**Quercitrin**

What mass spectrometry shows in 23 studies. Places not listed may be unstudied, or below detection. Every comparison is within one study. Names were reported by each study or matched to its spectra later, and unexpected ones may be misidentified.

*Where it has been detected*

* needle (Cryptomeria fortunei)  2 studies
* fruit and vegetable juice (Malus domestica with Brassica oleracea with Rubus fruticosus with Citrus aurantiifolia with Zingiber officinale)  2 studies
* seed (Arabidopsis thaliana)  1 study
* flower (Arabidopsis thaliana)  1 study
* leaf (Arnica montana)  1 study
* leaf (Baccharis glaziovii)  1 study
* leaf (Baccharis organensis)  1 study
* leaf (Bromus erectus)  1 study
* leaf (Camellia lanceoleosa)  1 study
* stem (Camellia lanceoleosa)  1 study
* flower (Camellia lanceoleosa)  1 study
* leaf (Camellia sinensis)  1 study
* seed (Chenopodium album)  1 study
* seed (Chenopodium formosanum)  1 study
* leaf (Chresta hatschbachii)  1 study
* leaf (Chresta pycnocephala)  1 study
* leaf (Chronopappus bifrons)  1 study
* leaf (Epimedium brevicornu)  1 study
* leaf (Epimedium brevicornu with Aspergillus cristatus)  1 study
* leaf (Espeletia spp.)  1 study
* leaf (Festuca rubra)  1 study
* root (Fragaria x ananassa)  1 study
* leaf (Galium mollugo)  1 study
* leaf (Ginkgo biloba)  1 study
* stem (Hemerocallis citrina)  1 study
* leaf (Hemerocallis citrina)  1 study
* leaf (Heterocoma gracilis)  1 study
* leaf (Kandelia obovata)  1 study
* leaf (Lathyrus pratensis)  1 study
* fine root (Lathyrus pratensis)  1 study
* leaf (Lotus corniculatus)  1 study
* flower bud (Malus domestica)  1 study
* leaf (Prunella vulgaris)  1 study
* root (Prunus mume with Prunus persica)  1 study
* root (Prunus mume)  1 study
* callus (Rhododendron bailiense)  1 study
* petal (Rosa chinensis)  1 study
* leaf (Taraxacum officinale)  1 study
* leaf (Tetracera poggei)  1 study
* leaf (Trisetum flavescens)  1 study
* leaf (Vernonanthura phosphorica)  1 study
* leaf (Vicia cracca)  1 study

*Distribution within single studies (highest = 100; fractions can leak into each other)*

* Camellia lanceoleosa: leaf 100, flower 59, stem 31, root 1, down to seed kernel 1
* Hemerocallis citrina: leaf 100, stem 5, flower 4, root 1

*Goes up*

* after vs before solid-state fermentation with Aspergillus cristatus, in Epimedium brevicornu leaf material for solid-state fermentation: 2.3× (n=3)

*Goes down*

* 70 vs 30 days after pollination, in exocarp of developing Juglans mandshurica fruit: 1.8× (n=3)
* Prunus mume rootstock vs Prunus persica rootstock, in root graft interface of Prunus mume 'Longyan' grafted plants: 2.9× (n=6)

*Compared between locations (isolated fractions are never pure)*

* flower vs leaf, in Camellia lanceoleosa: 1.8× lower (n=3)
* flowers vs roots, in freeze-dried tissue of field-grown Hemerocallis citrina cv. Datonghuanghua plants: 13× higher (n=3, technical repeats)
* flowers vs leaves, in freeze-dried tissue of field-grown Hemerocallis citrina cv. Datonghuanghua plants: 25× lower (n=3, technical repeats)
* leaves vs roots, in freeze-dried tissue of field-grown Hemerocallis citrina cv. Datonghuanghua plants: 310× higher (n=3, technical repeats)
* leaf vs fine root, in Taraxacum officinale: 67× higher (n=25)
* root vs leaf, in Camellia lanceoleosa: 270× lower (n=3)
* seed kernel vs seed coat, in Camellia lanceoleosa: 6.7× lower (n=3)
* stem vs leaf, in Camellia lanceoleosa: 3.3× lower (n=3)
* stems vs roots, in freeze-dried tissue of field-grown Hemerocallis citrina cv. Datonghuanghua plants: 20× higher (n=3, technical repeats)